== DGDG 36:6 ==

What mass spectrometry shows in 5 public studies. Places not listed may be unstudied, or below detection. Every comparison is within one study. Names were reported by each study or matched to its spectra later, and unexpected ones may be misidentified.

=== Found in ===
seedling (Arabidopsis thaliana)  1 study
cultured cells (Chaetoceros tenuissimus)  1 study
seed (Chenopodium album)  1 study
seed (Chenopodium formosanum)  1 study
seed (Chenopodium quinoa)  1 study
leaf (Solanum lycopersicum)  1 study
fruit pericarp (Solanum lycopersicum)  1 study
ocean water column (microbial community)  1 study